Title: PC O-40:5

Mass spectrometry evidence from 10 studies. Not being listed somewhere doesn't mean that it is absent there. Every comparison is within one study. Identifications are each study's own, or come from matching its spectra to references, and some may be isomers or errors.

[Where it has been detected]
  blood plasma (Homo sapiens) | 2 studies
  neuroblastoma PDX-derived organoid cells (Homo sapiens) | 1 study
  blood serum (Homo sapiens) | 1 study
  esophageal squamous cell carcinoma cells (Homo sapiens) | 1 study
  blood plasma (Macaca fascicularis with Plasmodium knowlesi) | 1 study
  bone marrow plasma (Macaca fascicularis with Plasmodium knowlesi) | 1 study
  blood plasma (Macaca mulatta with Plasmodium knowlesi) | 1 study
  gastrocnemius muscle (Mus musculus) | 1 study
  heart (Mus musculus) | 1 study
  blood plasma (Rattus norvegicus) | 1 study

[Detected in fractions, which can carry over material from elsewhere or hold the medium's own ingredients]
  bone marrow, blood plasma (Macaca mulatta with Plasmodium knowlesi) | 1 study